Anionic metabolites in untreated human small cell lung cancer cell lines (CE-TOFMS, negative mode)

Four human small cell lung cancer lines (87-5, NCI-H209, Lu-139 and MS-1), grown in standard serum-containing medium, were extracted for water-soluble metabolites. The extracts were profiled by capillary electrophoresis coupled to time-of-flight mass spectrometry, which separates charged small molecules. Negative-ion mode favours acidic compounds such as phosphorylated sugars, nucleotides and organic acids. These untreated cells serve as the baseline for a study of NAD synthesis in neuroendocrine tumours.

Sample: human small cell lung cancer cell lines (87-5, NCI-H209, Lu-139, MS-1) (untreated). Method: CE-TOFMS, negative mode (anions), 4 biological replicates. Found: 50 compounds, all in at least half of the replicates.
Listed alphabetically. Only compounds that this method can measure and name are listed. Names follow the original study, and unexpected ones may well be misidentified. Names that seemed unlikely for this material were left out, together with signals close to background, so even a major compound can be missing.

• 2,3-Bisphosphoglyceric acid
• 2-Hydroxyglutaric acid [detected in 3 of 4]
• 3-Phosphoglyceric acid
• 6-Phosphogluconic acid [detected in 2 of 4]
• Adenylosuccinic acid
• ADP
• AMP
• ATP
• CDP
• cis-Aconitic acid
• Citric acid
• CMP
• Coenzyme A
• CTP
• dADP
• dATP
• dCTP
• Dihydroxyacetone phosphate [detected in 3 of 4]
• dTDP
• dTMP
• dTTP
• FAD
• Fructose 1,6-bisphosphate
• Fumaric acid
• GDP
• Glucose 1-phosphate
• Glycerol 3-phosphate
• GMP
• GTP
• IMP
• Isocitric acid [detected in 2 of 4]
• Lactic acid
• Malic acid
• N-Acetylaspartic acid
• N-Acetylglucosamine 6-phosphate [detected in 2 of 4]
• NADH
• NADP+
• NADPH
• Phosphoenolpyruvic acid [detected in 3 of 4]
• Phosphoserine [detected in 3 of 4]
• PRPP
• Pyroglutamic acid
• Ribose 5-phosphate
• Ribulose 5-phosphate
• Sedoheptulose 7-phosphate
• Succinic acid
• Succinyl-CoA [detected in 3 of 4]
• UDP-glucuronic acid
• UMP
• UTP

The list covers glycolytic intermediates (fructose 1,6-bisphosphate, dihydroxyacetone phosphate, 3-phosphoglycerate, phosphoenolpyruvate, lactate), the pentose phosphate pathway (6-phosphogluconate, ribose and ribulose 5-phosphate, sedoheptulose 7-phosphate, PRPP) and TCA cycle acids. Ribo- and deoxyribonucleotides, redox cofactors (NADH, NADP+, NADPH, FAD) and coenzyme A were also detected, as expected for actively dividing cells.